## Dihydroferulic acid 4-O-sulfate

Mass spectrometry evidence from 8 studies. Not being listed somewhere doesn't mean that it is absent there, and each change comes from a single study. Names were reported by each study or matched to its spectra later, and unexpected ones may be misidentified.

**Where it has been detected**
  blood plasma (Homo sapiens) | 3 studies
  urine (Homo sapiens) | 2 studies
  feces (Homo sapiens) | 1 study
  blood plasma (Mus musculus) | 1 study
  blood serum (Rattus norvegicus) | 1 study